# Metabolites detected in the vascular cambium of mature aspen (Populus tremula) stems by GC-MS

Mature aspen trees of a single clone were sampled in midsummer, when the cambium is actively dividing. Frozen stem blocks were cut into serial tangential cryosections across the wood-forming zone. Sections identified anatomically as cambium were extracted and profiled by gas chromatography–mass spectrometry after silylation. The vascular cambium is the thin meristem whose dividing cells give rise to phloem on the outside and xylem on the inside.

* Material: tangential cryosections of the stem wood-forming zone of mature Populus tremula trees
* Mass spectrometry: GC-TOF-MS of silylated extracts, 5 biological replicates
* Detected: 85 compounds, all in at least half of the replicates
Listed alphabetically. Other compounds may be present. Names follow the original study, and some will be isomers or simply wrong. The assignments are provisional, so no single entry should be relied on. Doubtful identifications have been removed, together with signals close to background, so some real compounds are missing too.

1-Caffeoylquinic acid; 2-Oxoglutaric acid; 4-Hydroxybenzoic acid; Adipic acid; Alanine; alpha-Linolenic acid; alpha-Tocopherol; AMP; Arachidic acid; Ascorbic acid; Aspartic acid; Benzoic acid; beta-Sitosterol; Catechin; cis-Aconitic acid; Citric acid; Dehydroascorbic acid; Ethanolamine; Ferulic acid; Fructose; Fructose 6-phosphate; Fumaric acid; GABA; Galactinol.
Galactonic acid; Glucaric acid; Gluconic acid; Gluconolactone; Glucose 6-phosphate; Glutamic acid; Glutamine; Glutaric acid; Glyceric acid; Glycerol; Glycerol 3-phosphate; Glycine; Glycolic acid; Heptadecanoic acid; Inositol 1-phosphate; Isocitric acid; Isoleucine; Lactic acid; Lauric acid; Leucine; Linoleic acid; Maleic acid; Malic acid; Maltotriose.
myo-Inositol; Nicotinic acid; Nonanoic acid; Oleic acid; Ornithine; Oxalic acid; Palmitic acid; Phenylalanine; Phosphate; Pipecolic acid; Proline; Putrescine; Pyruvic acid; Raffinose; Rhamnose; Salicin; Salicortin; Salicyloylsalicin; Sedoheptulose 7-phosphate; Serine; Shikimic acid; Sinapyl alcohol; Spermidine; Squalene.
Stearic acid; Succinic acid; Sucrose; Threonine; trans-Aconitic acid; Trehalose: found in 3 of 5; Tremulacin; Tremuloidin; Tryptophan; Uracil; Urea; Valine; Xylulose 5-phosphate.

The list spans sugars and sugar phosphates, TCA-cycle acids, amino acids, polyamines and fatty acids, alongside salicinoid phenolic glycosides typical of the poplar family. Because sections are thin slices across a continuous gradient, cambial sections may include some cells of the adjacent developing phloem and xylem.